Title: 7-Methylguanosine

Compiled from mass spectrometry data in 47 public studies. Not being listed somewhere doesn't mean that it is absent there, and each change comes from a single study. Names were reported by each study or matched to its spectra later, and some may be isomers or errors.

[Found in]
* urine (Homo sapiens) [3 studies]
* feces (Mus musculus) [3 studies]
* blood serum (Mus musculus) [3 studies]
* liver (Mus musculus) [2 studies]
* blood serum (Sus scrofa) [2 studies]
* polyp (Aurelia coerulea) [1 study]
* polyp (Aurelia coerulea with Bacillus paramycoides) [1 study]
* taproot (Beta vulgaris) [1 study]
* blood serum (Bos taurus) [1 study]
* feces (Bos taurus) [1 study]
* blood plasma (Bos taurus) [1 study]
* rectal contents (Bos taurus) [1 study]
* blood serum (Capra hircus) [1 study]
* ovary (Capra hircus) [1 study]
* uterus (Capra hircus) [1 study]
* blood plasma (Gallus gallus) [1 study]
* blood plasma (Gallus gallus with Mycoplasma synoviae) [1 study]
* blood plasma (Homo sapiens) [1 study]
* colostrum (Homo sapiens) [1 study]
* diabetic foot ulcer (Homo sapiens with Staphylococcus aureus) [1 study]
* podocytes (Homo sapiens) [1 study]
* A2780/DDP cells (Homo sapiens) [1 study]
* feces (Homo sapiens) [1 study]
* SCC13 cells (Homo sapiens) [1 study]
* semen (Homo sapiens) [1 study]
* ascending aorta (Homo sapiens) [1 study]
* colorectum (Homo sapiens) [1 study]
* THP-1 cells (Homo sapiens) [1 study]
* colon (Mus musculus) [1 study]
* feces (Mus musculus with Limosilactobacillus fermentum) [1 study]
* 4T1 tumor (Mus musculus) [1 study]
* brain (Mus musculus) [1 study]
* kidney (Mus musculus) [1 study]
* peritoneal macrophages (Mus musculus) [1 study]
* bone marrow-derived macrophages (Mus musculus) [1 study]
* testis (Mus musculus) [1 study]
* longissimus dorsi muscle (Ovis aries) [1 study]
* kidney (Rattus norvegicus) [1 study]
* NRK-49F cells (Rattus norvegicus) [1 study]
* blood plasma (Sus scrofa) [1 study]
* endometrium (Sus scrofa) [1 study]
* placenta (Sus scrofa) [1 study]

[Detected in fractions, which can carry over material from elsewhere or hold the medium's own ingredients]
* PANC-1 cells, culture medium (Homo sapiens) [1 study]

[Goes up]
* kidney of Sprague-Dawley rats | podophyllotoxin (20 mg/kg/day) vs control | 2.3× (n=7)

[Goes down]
* serum of Sprague-Dawley rats | podophyllotoxin (20 mg/kg/day) vs control | 1.6× (n=7)
* human urine | chronic kidney disease vs healthy | 2.4× (n=9)